Metabolites detected in mouse KPC pancreatic tumour cells by negative-mode reverse-phase LC-MS

KPC cells come from a mouse model of pancreatic ductal adenocarcinoma driven by mutant Kras and Trp53. Control and FITM2 knockout KPC cells were exposed to PBS or the inflammatory cytokine interferon-gamma (IFNγ), and cell pellets were extracted with cold methanol for untargeted LC-MS. FITM2 is an endoplasmic reticulum protein involved in lipid droplet formation. This list names the compounds detected across all of these conditions together.

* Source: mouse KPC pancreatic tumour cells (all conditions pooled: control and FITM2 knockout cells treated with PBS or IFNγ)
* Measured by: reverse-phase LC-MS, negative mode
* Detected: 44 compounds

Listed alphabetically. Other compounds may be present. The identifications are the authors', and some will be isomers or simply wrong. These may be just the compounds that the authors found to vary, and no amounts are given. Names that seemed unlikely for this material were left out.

* 1-Methylguanosine
* alpha-Linolenic acid
* Arachidonic acid
* Arginine
* Aspartic acid
* Cystine
* Dihomo-gamma-linolenic acid
* FA 20:1
* FA 20:2
* gamma-Glu-Leu
* Glu-Phe
* Glutamine
* Glutathione
* GMP
* Guanosine
* Isocitric acid
* Kynurenine
* Linoleic acid
* LPC 14:0
* LPC 16:1
* LPC 18:1
* LPC 18:2
* LPC 20:3
* LPC 20:4
* LPC O-16:0
* LPE 16:1
* LPE 18:2
* LPE 20:3
* LPE 20:4
* LPE 22:5
* LPE 22:6
* LPE P-18:1
* Malic acid
* Myristic acid
* Palmitic acid
* Pantothenic acid
* Pseudouridine
* Stearic acid
* Taurine
* Tryptophan
* Tyrosine
* UDP-glucose
* UDP-N-acetylglucosamine
* Uridine

Much of the list is lysophospholipids (LPC and LPE species) and free fatty acids, including polyunsaturated ones such as arachidonic and linoleic acid. Amino acids, glutathione, nucleotide sugars (UDP-glucose, UDP-N-acetylglucosamine) and TCA-cycle acids such as malic and isocitric acid are also present. Because conditions are pooled, the list does not show which compounds depend on genotype or IFNγ.